TG 18:2_31:1

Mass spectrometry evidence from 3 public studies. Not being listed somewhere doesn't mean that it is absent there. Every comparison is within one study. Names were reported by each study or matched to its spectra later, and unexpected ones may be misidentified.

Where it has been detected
- breast cancer cell lines (Homo sapiens): 1 study
- EO771 cells (Mus musculus): 1 study
- blubber (Tursiops truncatus): 1 study

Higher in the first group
- palmitoleic acid (5 µM, 2 days) vs DMSO [mouse EO771 breast cancer cells]: 3.2-fold (n=3)